== 1-Carboxyethylisoleucine ==

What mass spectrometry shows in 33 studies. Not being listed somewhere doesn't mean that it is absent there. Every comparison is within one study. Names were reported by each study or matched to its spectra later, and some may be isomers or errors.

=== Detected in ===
- blood plasma (Homo sapiens); 6 studies
- blood serum (Homo sapiens); 3 studies
- blood serum (Mus musculus); 3 studies
- urine (Homo sapiens); 2 studies
- feces (Homo sapiens); 2 studies
- liver (Mus musculus); 2 studies
- saliva (Homo sapiens); 1 study
- Ramos cells (Homo sapiens); 1 study
- skin (Homo sapiens); 1 study
- glioblastoma xenograft (Homo sapiens with Mus musculus); 1 study
- pancreas (Homo sapiens); 1 study
- ISE6 cells (Ixodes scapularis with Anaplasma phagocytophilum); 1 study
- ISE6 cells (Ixodes scapularis with Borrelia burgdorferi); 1 study
- gastrocnemius muscle (Mus musculus); 1 study
- lung (Mus musculus); 1 study
- lens (Mus musculus); 1 study
- lens fiber cells (Mus musculus); 1 study
- skeletal muscle (Mus musculus); 1 study
- visceral white adipose tissue (Mus musculus); 1 study
- embryonic stem cells (Mus musculus); 1 study
- prostate (Mus musculus); 1 study
- placenta (Mus musculus); 1 study
- quadriceps muscle (Mus musculus); 1 study
- brain (Mus musculus); 1 study
- striatum (Mus musculus); 1 study
- blood serum (Rattus norvegicus); 1 study
- blood serum (Sus scrofa); 1 study
- heart (Sus scrofa); 1 study

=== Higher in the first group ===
- after maximal exercise vs at rest, untrained men, in venous blood serum of healthy adult men: 3.8-fold (n=7)
- after maximal exercise vs at rest, endurance athletes, in venous blood serum of healthy adult men: 3-fold (n=11)
- after maximal exercise vs at rest, natural bodybuilders, in venous blood serum of healthy adult men: 4.3-fold (n=9)
- after maximal exercise vs at rest, sprinters, in venous blood serum of healthy adult men: 2.7-fold (n=8)
- PDAC tumor vs non-tumor pancreatic tissue, in pancreatic tissue from patients with pancreatic ductal adenocarcinoma: 1.7-fold (n=33)

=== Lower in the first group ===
- 30 min after i.p. glucose vs fasted, on regular water, in quadriceps muscle of adult male C57BL/6NTac mice: 2.4-fold (n=7)
- BCR knockout vs wild type, both with oligomycin (1 µM overnight), in human Ramos Burkitt lymphoma cells: 3.3-fold (n=4)
- acute wound edge day 1 vs unwounded skin, in skin biopsies from the lower leg of older human adults: 2.4-fold (n=13)
- acute wound edge day 7 vs unwounded skin, in skin biopsies from the lower leg of older human adults: 2.1-fold (n=13)
- chronic venous ulcer edge vs unwounded skin, in skin biopsies from the lower leg of older human adults: 2-fold (n=9)